## Metabolites in serum of pregnant wild-type C57BL/6J mice at gestation day 17.5 [1-398 of 797]

Maternal serum was taken at euthanasia on gestation day 17.5 from wild-type C57BL/6J females that had been mated to myostatin-heterozygous sires. It was profiled by untargeted liquid chromatography–mass spectrometry on a commercial platform. These mothers are the control group in a study asking how genetically reduced maternal myostatin, a muscle-growth inhibitor, alters the maternal and fetal metabolic environment.

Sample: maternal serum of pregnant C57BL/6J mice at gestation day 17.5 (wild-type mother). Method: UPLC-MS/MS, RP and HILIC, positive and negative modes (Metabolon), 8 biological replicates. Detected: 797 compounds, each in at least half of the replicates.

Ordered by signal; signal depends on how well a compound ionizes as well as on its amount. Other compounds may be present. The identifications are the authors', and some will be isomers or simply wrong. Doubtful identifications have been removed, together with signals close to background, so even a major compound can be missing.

Palmitic acid
Glutamine
Oleic acid or Vaccenic acid
Linoleic acid
Creatine
Lysine
Betaine
CAR 2:0
Stearic acid
Leucine
Lactic acid
Threonine
Isoleucine
Carnitine
Proline
Phenylalanine
Tryptophan
Malic acid
Choline
Succinic acid
Alanine
Arginine
Glucose
Docosahexaenoic acid
LPC 16:0
Ornithine
5-Aminovaleric acid betaine
Palmitoleic acid
PC 16:0_18:2
PC 18:0_18:2 (tentative)
PC 16:0_22:6
LPC 18:0
PC 18:0_20:4
Arachidonic acid
Glutamic acid
Citric acid
PC 16:0_20:4
PC 18:0_22:6
Urea
FA 18:3
Glycerophosphocholine
PC 16:0_18:1
Citrulline
Threonic acid
Myristic acid
Serine
Fructoselysine
trans-4-Hydroxyproline
Creatinine
Tyrosine
SM 18:1;O2/24:1 or SM 18:2;O2/24:0 (tentative)
12-HETE
N6-Methyllysine
CAR 4:0
CAR 3:0
Asparagine
1-Methyl-4-imidazoleacetic acid
3-Ureidopropionic acid
LPC 18:2
Serotonin
Taurine
Trigonelline
Phenol sulfate
Sulfate (tentative)
SM 34:1;O2
Indoxyl sulfate
PC 18:0_18:1
Phosphate
Homoarginine
Pipecolic acid
Ascorbic acid 3-sulfate (tentative)
Deoxycarnitine
3-Hydroxybutyric acid
ADMA or SDMA
2-Oxoglutaric acid
CAR 4:0;OH
Stachydrine
Dimethylglycine
N6,N6,N6-Trimethyllysine
Uric acid
SM 18:1;O2/22:0 (tentative)
Hypoxanthine | detected in 7 of 8
alpha-Tocopherol
FA 22:5
LPC 20:4 (tentative)
Xanthine
2-Aminobutyric acid
CAR 16:0
Cholesterol
Heme
Equol sulfate
PE 16:0_22:6 (tentative)
PE 18:0_20:4
14-HDoHE or 17-HDoHE
1-Methylhistamine
LPC 18:1
Erythronic acid (tentative)
Nicotinamide
N,N-Dimethylalanine
Trimethylamine N-oxide
CAR 18:1
Allantoin
Aspartic acid
1-Ribosylimidazoleacetic acid (tentative)
N6,N6-Dimethyllysine
SM 42:3;O2 (tentative)
Pantothenic acid
Homostachydrine (tentative)
4-(Methylamino)butanoic acid
Corticosterone
FA 14:1
PI 18:0_20:4
1,5-Anhydroglucitol
Kynurenine
PC 16:0_16:0
Glyceric acid
EPA
gamma-Glu-Gln
Aconitic acid
SM 18:1;O2/24:0
Uridine
Cysteine-glutathione disulfide
12-HEPE
FA 22:4
Hippuric acid
Pro-Hyp
PE 18:0_22:6 (tentative)
Gulonic acid (tentative)
LPC 16:0 (tentative)
FA 20:3
Pyruvic acid
Phosphocholine
PC 16:0_20:3 (tentative)
4-Guanidinobutanoic acid
Lauric acid
FA 20:1
Glycine
Imidazoleacetic acid
2,3-Dihydroxybutyric acid
3-Hydroxy-3-methylglutaric acid
PE 18:0_18:2 (tentative)
Fumaric acid
SM 18:1;O2/18:0
Pentadecanoic acid | detected in 7 of 8
LPE 18:0
LPE 16:0
Valine
4-Ethylphenyl sulfate
beta-Muricholic acid
Heptadecanoic acid
Indolelactic acid
CAR 14:1 (tentative)
CAR 14:0
MG 18:2
Pyroglutamic acid
Indole-3-carboxaldehyde
PC 18:1_18:2 (tentative)
FA 20:2
FA 17:1
Uracil
SM 18:1;O2/23:0 (tentative)
Methionine
4-Vinylphenol sulfate
Histamine
Phenylacetylglycine
CAR 18:0
Oxalic acid
3-Hydroxyisovalerylcarnitine
Ergothioneine
FA 14:2 (tentative)
CAR 18:2 (tentative)
PC 16:0_18:0
myo-Inositol
Ribonic acid
Cytidine
LPI 20:4 (tentative)
PE 16:0_20:4 (tentative)
PC 16:0_18:3 (tentative)
SM 18:2;O2/16:0 or SM 18:1;O2/16:1 (tentative)
Glycerol
3-Methyl-2-oxovaleric acid
Malonic acid
Mead acid
DG 18:2_22:6 (tentative) | detected in 7 of 8
PC 18:1_22:6 (tentative)
FA 16:2
Catechol sulfate
Pseudouridine
Histidine
2-Hydroxybutyric acid or 2-Hydroxyisobutyric acid
Methionine sulfoxide
PC 18:2_18:2
SM 18:1;O2/22:1 or SM 18:2;O2/22:0 or SM 16:1;O2/24:1 (tentative)
Mannose
Hexanoylglycine
gamma-Glu-Thr
Glycerol 3-phosphate
N-Acetylserine
CAR 16:1 (tentative)
gamma-Glu-Lys
Stearidonic acid
Acetylglycine
HexCer 18:1;O2/16:0
FA 24:6
13-HODE or 9-HODE
CAR 6:0
Ketoleucine
1-Methylnicotinamide
PC 16:1_18:2 (tentative)
Cholic acid
N-Acetylglutamine
Arabonic acid or Xylonic acid
Tauromuricholic acid
SM 38:1;O2 (tentative)
Carnosine
LPC 16:1 (tentative)
3-Hydroxyisobutyric acid | detected in 6 of 8
SM 41:2;O2 (tentative)
Deoxycholic acid
SM 33:1;O2 (tentative)
Ethylmalonic acid
CAR 12:0
4-Pyridoxic acid
Orotic acid
Methyl glucopyranoside
Leu-Hyp (tentative)
LPE 20:4 (tentative)
Galactonic acid
CAR 20:4
Arachidic acid
3-Hydroxybutyrylglycine (tentative)
CAR 5:0
MG 16:0 | detected in 7 of 8
Lyxonic acid
Taurocholic acid
Formiminoglutamic acid
Pyridoxal
Imidazolepropionic acid
2-Hydroxypalmitic acid | detected in 7 of 8
CAR 12:1
Bilirubin
Butyrylglycine
N-Methylproline
p-Cresol sulfate
N-Acetylalanine
2-Oxoadipic acid
2-Oxoglutaramic acid (tentative)
DG 18:2_20:4 (tentative) | detected in 7 of 8
Fructose
Cer 18:1;O2/16:0
5-Hydroxylysine
Picolinic acid
Glutathione disulfide
4-Hydroxyphenyllactic acid
Tricarballylic acid
PC 18:2_20:4 (tentative)
N-Acetylglutamic acid
3-Hydroxyadipic acid
N-Acetylglucosamine or N-Acetylgalactosamine
SM 18:0;O2/16:0 (tentative)
Inosine
LPI 18:0
LPE 18:0 (tentative)
2-Hydroxyglutaric acid
FA 19:1
PE P-18:0/20:4 (tentative)
PC 16:0_16:1 (tentative)
Mannonic acid (tentative)
S-Methylmethionine
2-Hydroxy-3-methylbutyric acid
Glucuronic acid
PE 16:0_18:2
PE 18:1_22:6 (tentative)
SM 18:1;O2/18:1 or SM 18:2;O2/18:0
N-Acetyltaurine
16-Hydroxyhexadecanoic acid
Nicotinamide N-oxide
Glutaric acid
PE 18:1_20:4 (tentative)
Deoxyuridine
Nicotinic acid riboside
N-Acetylaspartic acid
HexCer 18:1;O2/18:0
Xanthosine
Deoxycytidine
N-Acetyltryptophan
CAR 8:0
CAR 10:0
N-Acetylleucine
MG 18:1 | detected in 7 of 8
LPC 18:3 (tentative)
Urocanic acid
Mannitol or Sorbitol
N-Acetylmethionine
gamma-Tocopherol or beta-Tocopherol
gamma-Glu-Val
Cinnamoylglycine
Thymidine
Nonadecanoic acid
LPE 18:2 (tentative)
Cystine
N-Acetylthreonine
N-Acetylasparagine
1-Methyladenosine
Valerylglycine
DG 18:1_20:4 (tentative) | detected in 7 of 8
CAR 10:1
N1-Acetylspermidine or N8-Acetylspermidine
gamma-Glu-Leu
Dihydrouridine
1-Pyrroline-5-carboxylic acid
N-Acetylphenylalanine
Indole-3-propionic acid
Cystathionine
2-Oxoarginine (tentative)
5'-Methylthioadenosine
2-O-Methylascorbic acid
Cer 42:3;O2 (tentative)
DG 18:2_18:2 (tentative) | detected in 7 of 8
Guanidinoethyl sulfonate
2'-O-Methylcytidine
SM 35:1;O2
gamma-Glu-Ser
LPE 18:1
N1-Methyl-2-pyridone-5-carboxamide
gamma-Glu-Gly
N-Acetylisoputreanine
PI 16:0_20:4 (tentative)
7-Ketodeoxycholic acid
3-Methyl-2-oxobutanoic acid
PE 18:0_18:1
SM 18:1;O2/14:0 or SM 16:1;O2/16:0 (tentative)
7alpha-Hydroxy-3-oxo-4-cholestenoic acid
Anserine
4-Ethylphenol glucuronide | detected in 6 of 8
PE P-16:0/20:4 (tentative)
CAR 18:3 (tentative)
Cer 18:1;O2/18:0 (tentative)
Campesterol
S-Sulfocysteine
Equol glucuronide
Isovalerylglycine
5-Methylthioribose (tentative)
2-Hydroxyadipic acid
Caffeic acid sulfate
Sphingosine
3-Hydroxystearic acid | detected in 7 of 8
Sphinganine 1-phosphate | detected in 7 of 8
N-Acetylarginine
CAR 6:0;DC
Pro-Gly
Methylsuccinic acid
SM 18:2;O2/24:2 (tentative)
Salicylic acid
2-Hydroxy-3-methylpentanoic acid
N5-Acetylornithine
N-Acetylkynurenine
PE 18:1_18:2 (tentative)
Indoleacetylglycine
gamma-Glu-Cit (tentative)
2-Hydroxystearic acid
SM 39:1;O2 (tentative)
Tartronic acid
4-Hydroxybutyric acid
2-Aminoadipic acid
Cytosine
Hexadecanedioic acid
CAR 5:0;DC
FA 22:1
3,4-Dihydroxybutyric acid
3-Hydroxydodecanoic acid
Ursodeoxycholic acid
N-Acetylputrescine
Octadecenedioic acid
CAR 18:1;OH
CAR 16:0;OH
gamma-Glu-Met
4-Hydroxyphenylacetic acid sulfate
4-Acetamidobutanoic acid
Hydroxyasparagine (tentative)
CAR 11:1
Taurodeoxycholic acid
gamma-Glu-Ile (tentative)
PE 16:0_18:1
Putrescine
3-Indoleglyoxylic acid
Ferulic acid 4-sulfate
DG 16:0_22:6 (tentative) | detected in 7 of 8
Glycerophosphoglycerol
Sphinganine
Thioproline
Isocaproylglycine
Tiglylglycine
PS 18:0_20:4
FA 12:2 (tentative)
Kynurenic acid
PC P-16:0/16:0 (tentative)
12,13-DiHOME

Free long-chain fatty acids lead the list: palmitic acid first, with oleic/vaccenic and linoleic acids also near the top. Glutamine, creatine, leucine and isoleucine are prominent as well. Diet-derived compounds such as equol sulfate and stachydrine are detected, as expected in mice on a plant-based chow.